Fecal metabolite changes in young rats after neonatal hypoxic–ischemic brain injury versus sham surgery

At 7–10 days of age, rat pups had the left common carotid artery permanently ligated and were then kept for 2 h at 8% oxygen. Controls had the artery exposed only. This is the Rice–Vannucci model of neonatal hypoxic–ischemic encephalopathy. Both groups received saline by stomach tube daily for two weeks before colonic and rectal feces were profiled by untargeted GC-MS.

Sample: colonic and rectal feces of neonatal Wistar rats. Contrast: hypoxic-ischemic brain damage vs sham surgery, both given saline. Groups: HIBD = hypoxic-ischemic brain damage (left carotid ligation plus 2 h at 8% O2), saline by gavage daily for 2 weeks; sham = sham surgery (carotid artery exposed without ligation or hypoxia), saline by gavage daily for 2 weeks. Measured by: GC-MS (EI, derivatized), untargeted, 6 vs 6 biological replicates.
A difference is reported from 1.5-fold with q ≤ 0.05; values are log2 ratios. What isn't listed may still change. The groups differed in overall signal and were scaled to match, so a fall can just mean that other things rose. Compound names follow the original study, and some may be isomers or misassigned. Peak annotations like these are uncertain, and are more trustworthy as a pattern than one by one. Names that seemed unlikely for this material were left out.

Of 88 compounds compared, 10 were higher and 20 lower in “HIBD” than in “sham”.

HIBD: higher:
name	log2 fold change	replicates agreeing
Adenine	+2.6	6/6
Gluconic acid	+2.5	6/6
Lactic acid	+2.4	6/6
Pyruvic acid	+2.3	6/6
2-Hydroxy-3-methylbutyric acid	+1.9	6/6
5-Aminopentanoic acid	+1.4	6/6
Uric acid	+1.0	6/6
4-Hydroxyproline	+0.9	6/6
3-(3-Hydroxyphenyl)propanoic acid	+0.8	6/6
Isoleucine	+0.7	6/6

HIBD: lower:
metabolite	log2 fold change	replicates agreeing
Caproic acid	-5.3	6/6
Succinic acid	-2.8	6/6
3-Hydroxybutyric acid	-2.8	6/6
Valeric acid	-2.2	6/6
Mannose	-2.1	6/6
Phenylacetic acid	-1.9	6/6
Glutamine	-1.6	6/6
4-Hydroxyphenylacetic acid	-1.6	6/6
Hydrocinnamic acid	-1.6	6/6
Guanine	-1.4	6/6
Aspartic acid	-1.1	6/6
Tyrosine	-1.1	6/6
Methionine	-1.0	6/6
Ribose	-0.9	6/6
Cadaverine	-0.9	6/6
3-Methyl-2-oxovaleric acid	-0.9	6/6
Xylose	-0.8	6/6
Phenylalanine	-0.8	6/6
Tryptophan	-0.8	6/6
N-Acetylglucosamine	-0.6	5/6

After injury, lactic and pyruvic acid rise about fivefold. Caproic, valeric, succinic and 3-hydroxybutyric acid fall sharply, as do bacterial aromatic products such as phenylacetic, 4-hydroxyphenylacetic and hydrocinnamic acid, which points to a shifted gut microbial metabolism. Pups stayed with their dams, so litter effects on the microbiota may contribute to the differences.